# Serum metabolites after 10 weeks of Wumei Wan in ApcMin/+ mice on a high-fat diet, positive ion mode

ApcMin/+ mice develop many intestinal adenomas because of a truncating Apc mutation. Male ApcMin/+ mice on a 60% fat diet were gavaged daily for 10 weeks with Wumei Wan (17 g/kg) or water. Wumei Wan is a traditional Chinese multi-herb formula built around mume fruit; it includes Coptis, a source of berberine.

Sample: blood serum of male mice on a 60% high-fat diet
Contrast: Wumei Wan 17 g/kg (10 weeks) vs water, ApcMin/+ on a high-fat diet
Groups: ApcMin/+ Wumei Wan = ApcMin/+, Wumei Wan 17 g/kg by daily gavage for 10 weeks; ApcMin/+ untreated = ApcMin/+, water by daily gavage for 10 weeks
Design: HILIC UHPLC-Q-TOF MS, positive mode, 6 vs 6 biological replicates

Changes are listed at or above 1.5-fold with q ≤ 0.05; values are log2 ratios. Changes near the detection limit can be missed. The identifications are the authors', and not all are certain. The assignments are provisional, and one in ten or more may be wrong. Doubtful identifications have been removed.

Of 109 compounds tested, 1 was higher and 2 lower in “ApcMin/+ Wumei Wan” than in “ApcMin/+ untreated”.

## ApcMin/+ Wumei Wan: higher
PE 16:0_18:1: +1.1, 6/6 agree, q=0.04.

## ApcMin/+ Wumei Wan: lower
Pro-Hyp: -1.6, 6/6 agree, q=0.02; 5-Aminovaleric acid betaine: -0.9, 6/6 agree, q=0.03.

The collagen-derived dipeptide Pro-Hyp and 5-aminovaleric acid betaine are lower with Wumei Wan, and PE 16:0_18:1 is higher. 5-Aminovaleric acid betaine is linked to gut bacterial metabolism.